== Positive-ion metabolite profile of plasma from pregnant rats with mifepristone-induced implantation dysfunction ==

Sprague-Dawley rats were mated and then given the progesterone-receptor antagonist mifepristone on gestational day 4, which disrupts endometrial receptivity and embryo implantation. This untreated model group received sterile water by daily gavage from gestational day 1 to 6. Blood plasma taken on day 6 was analysed by untargeted hydrophilic-interaction liquid chromatography-mass spectrometry in positive ion mode.

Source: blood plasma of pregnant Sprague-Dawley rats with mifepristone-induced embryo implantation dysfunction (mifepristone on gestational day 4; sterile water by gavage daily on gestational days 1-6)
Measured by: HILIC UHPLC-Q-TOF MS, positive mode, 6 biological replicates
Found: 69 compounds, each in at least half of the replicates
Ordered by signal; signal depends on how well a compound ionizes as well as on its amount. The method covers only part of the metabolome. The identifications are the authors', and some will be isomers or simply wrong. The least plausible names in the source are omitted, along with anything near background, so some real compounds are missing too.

LPC 18:0
LPC 16:0
PC 16:0_18:2
PC 18:1_18:1
Carnitine
LPC 18:2
Betaine
PC 18:0_22:6
Creatine
SM 18:1;O2/24:1
SM 34:1;O2
PC 16:0_22:6
CAR 2:0
LPC 18:1
Nicotinamide
PC 16:0_16:0
Choline
Creatinine
SM 18:1;O2/18:0
LPC 15:0
LPC 17:0
Trigonelline
PC P-18:0/20:4
CAR 4:0
Stachydrine
PC O-16:0/18:1
PI 18:0_20:4
LPC 14:0
LPC P-18:0
LPE 16:0
Phenylalanine
LPC O-16:0
SM 18:1;O2/18:1
Trimethylamine N-oxide
Cer 18:1;O2/24:1
Arginine
CAR 5:0
CAR 16:0
5'-Methylthioadenosine
Cer 18:1;O2/16:0
PC 14:0_16:0
Pipecolic acid
LPC P-16:0
3-Methylhistidine
CAR 3:0
PE P-18:0/22:6
CAR 18:1
1-Methylnicotinamide
1-Methyladenosine
7alpha-Hydroxy-3-oxo-4-cholestenoic acid
Leucine
CAR 14:0
4-Guanidinobutanoic acid
3-Hydroxybutyrylcarnitine
Dimethylglycine
CAR 18:0
3-Hydroxyisovalerylcarnitine
Daidzein
Pantothenic acid
5-Aminovaleric acid betaine
Tyrosine
CAR 18:2
Threonine
CAR 8:0
CAR 12:0
CAR 6:0
Kynurenine
4-Acetamidobutanoic acid
Pro-Hyp

Choline-containing lipids dominate the signal, led by lysophosphatidylcholines 18:0 and 16:0, followed by several phosphatidylcholines and sphingomyelins. Carnitine and acetylcarnitine also rank high, together with betaine and creatine, while longer-chain acylcarnitines give much weaker signals.